# Diacylglycerol and triacylglycerol species in mouse liver

Livers from wild-type C57BL/6N mice and mice carrying a Cox14 M19I point mutation were homogenized in methanol and analysed by shotgun lipidomics with direct infusion in positive ion mode. COX14 is needed to translate COX1, the central mitochondrially encoded subunit of cytochrome c oxidase (complex IV), and the mutation mirrors one found in a patient with complex IV deficiency. Both genotypes are listed together.

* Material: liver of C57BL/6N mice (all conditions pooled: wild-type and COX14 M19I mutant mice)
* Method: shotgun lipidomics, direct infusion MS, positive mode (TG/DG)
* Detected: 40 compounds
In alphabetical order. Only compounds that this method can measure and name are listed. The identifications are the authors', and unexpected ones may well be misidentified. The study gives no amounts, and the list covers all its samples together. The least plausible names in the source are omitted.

* DG 32:0
* DG 32:1
* DG 34:1
* DG 34:2
* DG 34:3
* DG 36:1
* DG 36:2
* DG 36:3
* DG 36:4
* DG 38:4
* DG 38:5
* DG 38:6
* TG 46:0
* TG 46:1
* TG 46:2
* TG 48:0
* TG 48:1
* TG 48:2
* TG 48:3
* TG 50:1
* TG 50:2
* TG 50:3
* TG 50:4
* TG 52:2
* TG 52:3
* TG 52:4
* TG 52:5
* TG 52:6
* TG 54:3
* TG 54:4
* TG 54:5
* TG 54:6
* TG 54:7
* TG 56:5
* TG 56:6
* TG 56:7
* TG 56:8
* TG 58:10
* TG 58:8
* TG 58:9

Species are given as total carbons and double bonds across the acyl chains. Highly unsaturated triacylglycerols such as TG 56:8 and TG 58:10 point to polyunsaturated chains like arachidonate or docosahexaenoate alongside the common palmitate, oleate and linoleate.